**Oxylipins detected in plasma of healthy male DBA/1J mice**

EDTA plasma was collected from healthy male DBA/1J mice. They served as controls in a collagen-induced arthritis study and received only vehicle injections (dilute acetic acid and phosphate-buffered saline, intraperitoneally) on the same schedule as the immunized animals. Oxylipins, the oxidized signalling lipids made from polyunsaturated fatty acids, were extracted by solid-phase extraction and measured with a targeted LC-MS/MS panel.

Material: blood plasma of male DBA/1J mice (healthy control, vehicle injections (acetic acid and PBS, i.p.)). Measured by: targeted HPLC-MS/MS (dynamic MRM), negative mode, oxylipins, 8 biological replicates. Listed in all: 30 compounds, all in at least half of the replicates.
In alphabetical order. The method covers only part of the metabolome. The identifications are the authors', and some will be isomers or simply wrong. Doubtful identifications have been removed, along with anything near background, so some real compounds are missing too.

• 10-HDoHE
• 11-HETE
• 12,13-DiHOME
• 12,13-EpOME
• 12-HEPE
• 12-HETE
• 12-HHTrE
• 13,14-dihydro-15-keto-PGF2alpha
• 13,14-Dihydro-PGF2a
• 13-HDoHE
• 13-HODE
• 13-OxoODE
• 14,15-DiHETrE
• 14-HDoHE
• 15-HETE
• 17-HDoHE
• 19,20-DiHDPA
• 5-HETE
• 6-keto-Prostaglandin F1alpha
• 8-HETE
• 8-HETrE
• 9,10,13-TriHOME
• 9,10-DiHOME
• 9,10-EpOME
• 9,12,13-TriHOME
• 9-HETE
• 9-HODE
• 9-OxoODE
• Prostaglandin F2alpha
• TXB2

The detected oxylipins come from several parent fatty acids: arachidonic acid (HETEs, prostaglandins, TXB2, 12-HHTrE), linoleic acid (HODEs, EpOMEs, DiHOMEs, TriHOMEs), and eicosapentaenoic and docosahexaenoic acids (12-HEPE, HDoHEs, 19,20-DiHDPA). Together these represent cyclooxygenase, lipoxygenase and cytochrome P450/soluble epoxide hydrolase routes. Platelet products such as TXB2, 12-HETE and 12-HHTrE can also form ex vivo during blood handling, and some positional HETEs (for example 8-, 9- and 11-HETE) can arise from non-enzymatic oxidation.